**Metabolites in feces of rats with low susceptibility to doxorubicin-induced heart failure (positive-ion LC-MS)**

These rats were housed individually before receiving five weekly intraperitoneal doses of doxorubicin, 15 mg/kg in total. Doxorubicin is an anthracycline chemotherapeutic that can cause heart failure. This group comprises the animals whose ejection fraction fell by less than 20%, and their feces were analysed by untargeted reverse-phase LC-MS in positive-ion mode.

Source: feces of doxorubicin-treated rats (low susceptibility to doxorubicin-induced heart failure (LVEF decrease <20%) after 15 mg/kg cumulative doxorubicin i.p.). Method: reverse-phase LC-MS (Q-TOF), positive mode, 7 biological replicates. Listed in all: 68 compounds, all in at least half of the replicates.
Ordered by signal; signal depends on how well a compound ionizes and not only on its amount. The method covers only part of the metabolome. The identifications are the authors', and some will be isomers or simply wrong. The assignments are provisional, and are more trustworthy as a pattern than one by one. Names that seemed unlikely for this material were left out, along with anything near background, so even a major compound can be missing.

rank	metabolite
1	LPC 18:2
2	5-Aminopentanoic acid
3	Hypoxanthine
4	Xanthine
5	7-Ketolithocholic acid
6	Methionine
7	Indole-3-carboxylic acid
8	9-HODE
9	LPE 16:0
10	Pantothenic acid
11	Lysine
12	N1-Acetylspermidine
13	LPC 18:0
14	Urocanic acid
15	Sphingosine
16	Urobilin
17	Thymine
18	Val-Ile
19	Pyroglutamic acid
20	Gly-Leu
21	5-Hydroxyindoleacetic acid
22	Lys-Leu
23	CAR 16:0
24	Sphinganine
25	Ile-Leu
26	LPE 18:2
27	Deoxycarnitine
28	Leu-Leu
29	Phytosphingosine
30	Riboflavin
31	Gln-Ile
32	9,10-DiHOME
33	Leu-Glu
34	LPC 20:4
35	Palmitoylethanolamide
36	N-Acetylmuramic acid
37	Glycocholic acid
38	Adenosine
39	Ser-Leu
40	Guanosine
41	LPC 15:0
42	Arg-Leu
43	gamma-Glu-Leu
44	Gly-Val
45	Ala-Ile
46	3-Hydroxyanthranilic acid
47	Arg-Phe
48	Glu-Val
49	Thr-Phe
50	Inosine
51	Ornithine
52	Met-Pro
53	MG 18:2
54	Cytosine
55	Gln-Leu
56	Biotin
57	gamma-Glu-Tyr
58	Ile-Asn
59	Ala-Phe
60	Histamine
61	Val-Trp
62	Val-Phe
63	Trp-Leu
64	Ser-Val
65	Indole-3-acetic acid
66	Phe-Leu
67	Agmatine
68	Creatine

Lysophosphatidylcholines and lysophosphatidylethanolamines figure prominently, alongside the purine breakdown products hypoxanthine and xanthine. 5-Aminopentanoic acid, a bacterial product of lysine degradation, ranks near the top. Bacterially modified bile acids such as 7-ketolithocholic acid, the polyamine derivative N1-acetylspermidine and the cell-wall sugar N-acetylmuramic acid all point to the microbial contribution to fecal content.